# Polar metabolites detected in shoots of control Lotus filicaulis plants

Lotus filicaulis is a wild diploid relative of the model legume Lotus japonicus. These plants were grown without added NaCl in soil irrigated with nutrient solution for 32 days. Leaves, petioles and stems were pooled as complete shoots and harvested mid-light period. Their polar extracts were derivatized and measured by gas chromatography–mass spectrometry.

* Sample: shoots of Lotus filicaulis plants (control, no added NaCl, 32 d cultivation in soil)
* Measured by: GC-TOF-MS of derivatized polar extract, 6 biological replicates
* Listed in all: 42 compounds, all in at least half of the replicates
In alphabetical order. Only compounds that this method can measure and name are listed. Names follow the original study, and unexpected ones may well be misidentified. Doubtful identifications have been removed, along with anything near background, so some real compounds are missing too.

molecule	seen_in
2-Isopropylmalic acid	6/6
3-Hydroxy-3-methylglutaric acid	6/6
4-Hydroxybenzoic acid	6/6
4-Hydroxycinnamic acid	6/6
4-O-Methyl-myo-inositol	6/6
Alanine	6/6
Ascorbic acid	4/6
Asparagine	6/6
Aspartic acid	6/6
beta-Alanine	6/6
cis-Aconitic acid	6/6
Citric acid	6/6
Dehydroascorbic acid	6/6
Erythritol	6/6
Erythronic acid	6/6
Ferulic acid	6/6
Fructose	6/6
Fumaric acid	6/6
GABA	6/6
Galactaric acid	6/6
Galactinol	6/6
Galactonic acid	6/6
Glucaric acid	6/6
Glucose	6/6
Glutamic acid	6/6
Glyceric acid	6/6
Glycerophosphoglycerol	6/6
Lysine	6/6
Maltose	5/6
Methyl glucoside	6/6
myo-Inositol	6/6
Phosphate	6/6
Pinitol	6/6
Putrescine	6/6
Quinic acid	6/6
Raffinose	6/6
Serine	6/6
Sucrose	6/6
Threonic acid	6/6
Threonic acid 1,4-lactone	6/6
Threonine	6/6
Trehalose	6/6

Ascorbic acid was detected together with its oxidation and breakdown products dehydroascorbate, threonate and erythronate. The disaccharide trehalose appears beside sucrose, raffinose and the legume cyclitols pinitol and ononitol. The list is not ordered by abundance.